# Lyxonic acid

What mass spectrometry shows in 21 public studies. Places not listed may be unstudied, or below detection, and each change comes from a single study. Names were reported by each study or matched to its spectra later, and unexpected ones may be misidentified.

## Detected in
- blood plasma (Homo sapiens): 3 studies
- blood serum (Mus musculus): 3 studies
- urine (Homo sapiens): 2 studies
- feces (Homo sapiens): 2 studies
- breast milk (Homo sapiens): 2 studies
- blood serum (Homo sapiens): 2 studies
- leaf (Amaranthus caudatus): 1 study
- seed (Amaranthus caudatus): 1 study
- leaf (Amaranthus cruentus): 1 study
- seed (Amaranthus cruentus): 1 study
- leaf (Amaranthus hypochondriacus): 1 study
- seed (Amaranthus hypochondriacus): 1 study
- skin (Homo sapiens): 1 study
- patient-derived xenograft tumor (Homo sapiens with Mus musculus): 1 study
- breast tumor (Homo sapiens): 1 study
- meconium (Homo sapiens): 1 study
- glioblastoma xenograft (Homo sapiens with Mus musculus): 1 study
- cecal contents (Mus musculus): 1 study
- gastrocnemius muscle (Mus musculus): 1 study
- placenta (Mus musculus): 1 study
- fetal serum (Mus musculus): 1 study
- striatum (Mus musculus): 1 study
- brain (Mus musculus): 1 study
- liver (Mus musculus): 1 study
- feces (Mus musculus): 1 study
- grain (Oryza sativa): 1 study
- blood serum (Sus scrofa): 1 study

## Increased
- feces of female C57BL/6J mice; antibiotic treatment vs untreated: 220x (n=8)
- mature grains of Amaranthus cruentus; cultivar Hopi Red Dye vs Golden Giant: 3.3x (n=3)
- skin biopsies from the lower leg of older human adults; chronic venous ulcer edge vs unwounded skin: 3.2x (n=9)

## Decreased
- blood serum of 87-week-old female C57BL/6J mice; calorie restriction (fasted overnight) vs ad libitum feeding (not fasted): 1.7x (n=8)
- xenografts in Swiss nude mice of an IACS-010759-resistant patient-derived ER+ breast cancer bone metastasis model; IACS-010759 vs untreated, IACS-resistant PDX: 1.8x (n=6)